Indolylacryloylglycine

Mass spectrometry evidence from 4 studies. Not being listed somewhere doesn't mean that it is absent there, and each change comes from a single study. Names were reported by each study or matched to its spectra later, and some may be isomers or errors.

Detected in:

- urine (Homo sapiens) | 2 studies
- blood plasma (Homo sapiens) | 1 study
- blood serum (Sus scrofa) | 1 study